**Polar metabolites in shoots of unsalted Lotus japonicus Gifu plants**

Whole shoots, without cotyledons, were taken from Lotus japonicus Gifu plants grown for 28 days in soil in a greenhouse and watered with nutrient solution containing no added salt. Shoots were frozen in liquid nitrogen in the middle of the light period. The polar fraction of a methanol/chloroform extract was derivatized and profiled by gas chromatography–time-of-flight mass spectrometry. These plants serve as the unstressed reference in a long-term salt acclimation study.

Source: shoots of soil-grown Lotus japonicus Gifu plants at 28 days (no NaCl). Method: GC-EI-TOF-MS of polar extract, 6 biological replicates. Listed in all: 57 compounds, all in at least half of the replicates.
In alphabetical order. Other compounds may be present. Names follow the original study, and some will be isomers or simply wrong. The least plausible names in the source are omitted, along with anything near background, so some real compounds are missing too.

4-Hydroxybenzoic acid; 4-Hydroxycinnamic acid; Adenosine; Alanine; Asparagine; Aspartic acid; Benzoic acid; cis-Aconitic acid; Citric acid; Dehydroascorbic acid; Erythronic acid; Ethanolamine; Ferulic acid.
Fructose; Fumaric acid; Galactinol; Galactose; Glucose; Glucose 6-phosphate; Glutamic acid; Glutamine; Glyceric acid; Glycerol; Glycine; Glycolic acid: found in 5 of 6; Homoserine.
Isoleucine: found in 5 of 6; Lactic acid; Leucine; Lysine: found in 5 of 6; Malic acid; Malonic acid; Maltose: found in 4 of 6; myo-Inositol; Nicotinic acid; Oxalic acid: found in 4 of 6; Palmitic acid; Phenylalanine; Phosphate.
Pinitol; Pipecolic acid; Proline; Putrescine; Raffinose; Ribose; Serine; Shikimic acid; Spermidine; Stearic acid; Succinic acid; Sucrose; Threonic acid.
Threonine; Trehalose; Tyrosine; Valine: found in 5 of 6; Xylose.

Pinitol, a methylated inositol typical of legumes, is detected together with myo-inositol, the raffinose-pathway sugars galactinol and raffinose, and the main soluble sugars. Malonic acid, which legumes are known to accumulate, appears alongside the TCA-cycle acids and a broad set of amino acids. Roots carried no nodules, so the profile reflects non-symbiotic plants.